**N-p-Coumaroylspermidine**

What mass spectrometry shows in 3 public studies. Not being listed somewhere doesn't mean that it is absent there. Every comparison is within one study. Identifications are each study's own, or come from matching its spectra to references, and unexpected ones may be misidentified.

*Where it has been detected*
bud (Lycium barbarum)	1 study
leaf (Nicotiana benthamiana)	1 study
root (Nicotiana tabacum)	1 study

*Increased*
chemical plus bio-organic fertilizer vs chemical fertilizer alone, in roots of Nicotiana tabacum plants grown in rhizoboxes: 11-fold (n=3)
chemical plus organic fertilizer vs chemical fertilizer alone, in roots of Nicotiana tabacum plants grown in rhizoboxes: 7.3-fold (n=3)